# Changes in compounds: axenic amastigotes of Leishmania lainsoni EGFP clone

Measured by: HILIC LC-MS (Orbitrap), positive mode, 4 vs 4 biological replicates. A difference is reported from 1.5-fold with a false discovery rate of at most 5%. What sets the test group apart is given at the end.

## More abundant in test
Cytosine — 5.9×, 4/4 agree
Guanine — 3.8×, 4/4 agree
Hypoxanthine — 2.8×, 4/4 agree
Glutamine — 1.8×, 4/4 agree
Adenosine — 1.7×, 4/4 agree
Guanosine — 1.5×, 4/4 agree

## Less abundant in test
N-Acetylornithine — 3.9×, 4/4 agree
Proline — 3.5×, 4/4 agree
gamma-Glu-Cys — 3.5×, 4/4 agree
GABA — 3.4×, 4/4 agree
Glycine — 3.2×, 4/4 agree
Betaine — 3×, 4/4 agree
Carnitine — 2.9×, 4/4 agree
Tyrosine — 2.7×, 4/4 agree
5'-Methylthioadenosine — 2.7×, 4/4 agree
Valine — 2.5×, 4/4 agree
Leucine — 2.3×, 4/4 agree
Creatinine — 2.1×, 4/4 agree
Inosine — 1.9×, 4/4 agree
Methionine — 1.8×, 4/4 agree

What differed: potassium antimonyl tartrate (48 h) vs untreated exponential phase, axenic amastigotes. Exponentially growing axenic amastigotes of an EGFP-tagged L. lainsoni clone were exposed for 48 h to potassium antimonyl tartrate, and compared with untreated cells. This is the trivalent active form of antimonial drugs, used here at a dose that halts proliferation and induces quiescence. Viable cells were enriched on a Percoll gradient and equal cell numbers were extracted for HILIC LC-MS in positive ion mode.

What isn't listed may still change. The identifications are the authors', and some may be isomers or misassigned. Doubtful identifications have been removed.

Cytosine, guanine and hypoxanthine rise, along with smaller increases in glutamine, adenosine and guanosine. N-acetylornithine, proline, gamma-glutamylcysteine, GABA, glycine, betaine and carnitine fall about 3- to 4-fold. A similar pattern is seen in stationary-phase parasites, suggesting that much of it reflects quiescence rather than antimony specifically.